== Compounds identified in the non-polar extract of potato tubers by GC-MS ==

Potato (Solanum tuberosum) tubers of the cultivars White Lady, Hópehely and Désirée were collected from ungrafted plants, self-grafted plants and plants carrying a tomato scion. Tomato/potato grafts are a rare case of successful grafting between species, and the scion can influence what accumulates in the tubers. Ground middle sections of the tubers were extracted with methanol, chloroform and water, and the chloroform phase was derivatized and analysed by gas chromatography-mass spectrometry with electron ionization. Compounds were identified from spectral library matches and retention indices.

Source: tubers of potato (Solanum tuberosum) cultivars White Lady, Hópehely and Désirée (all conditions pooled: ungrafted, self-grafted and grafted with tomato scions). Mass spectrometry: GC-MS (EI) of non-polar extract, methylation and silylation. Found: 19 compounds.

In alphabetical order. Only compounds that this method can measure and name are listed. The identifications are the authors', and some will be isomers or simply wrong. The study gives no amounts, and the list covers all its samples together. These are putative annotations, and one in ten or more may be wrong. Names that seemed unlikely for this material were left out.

• alpha-Linolenic acid
• Arachidic acid
• Aspartic acid
• Behenic acid
• Caprylic acid
• Cholesterol
• cis-Ferulic acid
• Glutamic acid
• Glycerol
• Heneicosanol
• Isoferulic acid
• Lignoceric acid
• Linoleic acid
• Myristic acid
• Octacosanol
• Pentadecanoic acid
• Phenylalanine
• Stigmasterol
• Uridine

The largest group of names is fatty acids from medium to very long chains, including the saturated C20, C22 and C24 acids arachidic, behenic and lignoceric acid, along with the unsaturated linoleic and alpha-linolenic acids. Stigmasterol and cholesterol are also listed, and in Solanaceae cholesterol is a precursor of steroidal glycoalkaloids. A few polar compounds, such as amino acids and uridine, were also reported in this phase and are most likely carry-over from the aqueous layer.